Title: TG 54:7

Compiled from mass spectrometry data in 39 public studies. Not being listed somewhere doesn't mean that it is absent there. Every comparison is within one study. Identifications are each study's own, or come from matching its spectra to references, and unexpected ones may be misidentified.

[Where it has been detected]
- blood plasma (Homo sapiens); 6 studies
- blood serum (Homo sapiens); 5 studies
- liver (Mus musculus); 3 studies
- seedling (Arabidopsis thaliana); 1 study
- young adult (Caenorhabditis elegans); 1 study
- adult (Caenorhabditis elegans); 1 study
- cultured cells (Chaetoceros tenuissimus); 1 study
- seed (Chenopodium album); 1 study
- seed (Chenopodium formosanum); 1 study
- seed (Chenopodium quinoa); 1 study
- cultured cells (Emiliania huxleyi); 1 study
- blood plasma (Gadus morhua); 1 study
- peripheral blood mononuclear cells (Homo sapiens); 1 study
- blood (Homo sapiens); 1 study
- Huh7 cells (Homo sapiens); 1 study
- skeletal muscle (Homo sapiens); 1 study
- heart left ventricle (Homo sapiens); 1 study
- breast cancer cell lines (Homo sapiens); 1 study
- breast milk (Homo sapiens); 1 study
- SH-SY5Y cells (Homo sapiens); 1 study
- esophageal squamous cell carcinoma cells (Homo sapiens); 1 study
- OVCAR-8 cells (Homo sapiens); 1 study
- monocyte-derived macrophages (Homo sapiens with Mycobacterium tuberculosis); 1 study
- gastrocnemius muscle (Mus musculus); 1 study
- C2C12 cells (Mus musculus); 1 study
- heart (Mus musculus); 1 study
- blood plasma (Mus musculus); 1 study
- brown adipose tissue (Mus musculus); 1 study
- alveolar macrophages (Mus musculus); 1 study
- left ventricle (Papio anubis); 1 study
- leaf (Solanum lycopersicum); 1 study
- fruit pericarp (Solanum lycopersicum); 1 study
- ocean water column (microbial community); 1 study

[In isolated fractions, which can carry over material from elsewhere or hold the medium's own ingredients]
- liver, microsomes (Gadus morhua); 1 study

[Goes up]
- high-fat diet vs chow, ob/ob — blood plasma of male C57BL/6J background mice — 2.8x (n=7)
- Taz knockout vs wild type, both on control chow — heart of mice — 3.3x (n=6)
- hepatocyte PGC-1α4 overexpression vs Alb-Cre control, females on MASLD diet — liver of female mice fed a high-fat, high-fructose, cholesterol-rich diet — 1.8x (n=10)
- hepatocyte PGC-1α4 overexpression vs Alb-Cre control, males on MASLD diet — liver of male mice fed a high-fat, high-fructose, cholesterol-rich diet — 1.5x (n=11)
- arr1,10,12 triple mutant vs wild type, both 200 mM NaCl for 24 h — whole 11-day-old Arabidopsis thaliana seedlings grown on agar plates — 1.6x (n=5)

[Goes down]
- ob/ob vs wild type, both on chow diet — blood plasma of male C57BL/6J background mice — 2.8x (n=7)
- ob/ob vs wild type, both on high-fat diet — blood plasma of male C57BL/6J background mice — 1.8x (n=9)
- A769662 (8 h) vs DMSO — SV40 large T-immortalized mouse embryonic fibroblasts — 3.5x (n=3)
- A769662 plus erastin vs erastin alone (8 h) — SV40 large T-immortalized mouse embryonic fibroblasts — 2.2x (n=3)